Pro-Met

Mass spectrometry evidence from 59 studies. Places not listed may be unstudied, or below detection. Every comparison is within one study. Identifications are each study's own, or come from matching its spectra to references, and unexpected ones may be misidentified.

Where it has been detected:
feces (Mus musculus); 9 studies
feces (Homo sapiens); 4 studies
colon contents (Mus musculus); 4 studies
salivary gland (Aedes aegypti); 1 study
whole body (Anopheles coluzzii with Plasmodium falciparum); 1 study
hemolymph (Apis mellifera); 1 study
rumen fluid (Bos grunniens); 1 study
jejunal contents (Bos taurus); 1 study
seed (Chenopodium album); 1 study
seed (Chenopodium quinoa); 1 study
hindgut (Cyprinus carpio); 1 study
hindgut (Cyprinus carpio with Aeromonas hydrophila); 1 study
intestinal contents (Cyprinus carpio); 1 study
liver (Eleutheronema tetradactylum); 1 study
cultured cells (Escherichia coli); 1 study
cecal contents (Gallus gallus); 1 study
jejunal contents (Gallus gallus); 1 study
cultured cells (Hannaella zeae); 1 study
liver (Homo sapiens); 1 study
vagina (Homo sapiens); 1 study
diabetic foot ulcer (Homo sapiens with Staphylococcus aureus); 1 study
AGS cells (Homo sapiens); 1 study
saliva (Homo sapiens); 1 study
colorectum (Homo sapiens); 1 study
cultured cells (Komagataella phaffii); 1 study
intestinal contents (Micropterus salmoides); 1 study
blood serum (Mus musculus); 1 study
hepatocellular carcinoma (Mus musculus); 1 study
intestinal contents (Mus musculus); 1 study
colonic contents (Mus musculus); 1 study
liver (Mus musculus); 1 study
NIH-3T3 cells (Mus musculus); 1 study
bone marrow-derived macrophages (Mus musculus); 1 study
longissimus dorsi muscle (Oryctolagus cuniculus); 1 study
colon (Rattus norvegicus); 1 study
intestine (Seriola dumerili); 1 study
cultured cells (Staphylococcus aureus); 1 study
feces (Trachemys scripta elegans); 1 study
mycelium (Verticillium dahliae); 1 study

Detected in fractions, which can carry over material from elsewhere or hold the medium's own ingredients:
cultured cells, culture medium (Akkermansia muciniphila); 1 study
cell suspension culture, soluble fraction (Arabidopsis thaliana); 1 study
cultured cells, culture medium (Enterococcus faecium); 1 study
cultured cells, culture medium (Lacticaseibacillus rhamnosus); 1 study
cultured cells, culture medium (Limosilactobacillus fermentum); 1 study
cultured cells, culture medium (Saccharomyces cerevisiae); 1 study
cultured cells, culture medium (Saccharomyces cerevisiae with Weissella confusa); 1 study
cultured cells, extracellular vesicles (Shewanella oneidensis); 1 study
cultured cells, culture medium (Streptomyces sp. HU2014); 1 study
cultured cells, culture medium (Weissella confusa); 1 study

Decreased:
culture supernatant of Saccharomyces cerevisiae F23 vs culture supernatant of Weissella confusa AR1038 grown in YPDM, filter-sterilized | after vs before S. cerevisiae F23 cultivation in Weissella-conditioned medium | 1.8x (n=3)
Staphylococcus aureus ATCC 13565 cells grown in tryptic soy broth to mid-exponential phase | β-eudesmol (0.5x MIC, 2 h) vs DMSO vehicle | 2.2x (n=3)